**3-Hydroxydodecanedioic acid**

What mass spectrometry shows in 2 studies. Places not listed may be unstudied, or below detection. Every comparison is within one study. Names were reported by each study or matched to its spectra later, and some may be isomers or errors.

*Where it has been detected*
- blood plasma (Homo sapiens); 1 study
- cecal content (Rattus norvegicus); 1 study
- blood serum (Rattus norvegicus); 1 study